== Hormone changes in leaves of non-acclimated Polygonatum kingianum seedlings frozen at -6 °C ==

Seedlings of the medicinal herb Polygonatum kingianum were kept without cold pretreatment and then held at -6 °C for 3 hours. Their leaves were compared with leaves of unfrozen, non-acclimated seedlings. Plants that have not been cold-acclimated are usually more easily injured by freezing, so this comparison shows the hormonal response of unhardened tissue.

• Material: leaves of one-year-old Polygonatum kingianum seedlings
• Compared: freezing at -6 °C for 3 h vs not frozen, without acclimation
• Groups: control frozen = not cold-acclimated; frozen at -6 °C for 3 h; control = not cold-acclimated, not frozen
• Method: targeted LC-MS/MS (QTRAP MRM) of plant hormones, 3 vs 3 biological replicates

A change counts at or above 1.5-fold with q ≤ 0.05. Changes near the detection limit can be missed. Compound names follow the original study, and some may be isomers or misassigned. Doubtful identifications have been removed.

Of 37 compounds compared, 4 were higher and 1 lower in “control frozen” than in “control”.

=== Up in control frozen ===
• Isopentenyladenosine; 26-fold, 3/3 agree
• OPDA; 16-fold, 3/3 agree
• para-Topolin riboside; 4.2-fold, 3/3 agree
• trans-Zeatin riboside; 2.7-fold, 3/3 agree

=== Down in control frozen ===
• Jasmonoylisoleucine; 6.7-fold, 3/3 agree

The cytokinin riboside isopentenyladenosine and the jasmonate precursor OPDA rise most steeply. At the same time the bioactive conjugate jasmonoyl-isoleucine falls. These shifts persist in the same non-acclimated plants through thawing and recovery. Acclimated plants frozen in the same way largely do not show them; one replicate after 1 day of recovery is the exception.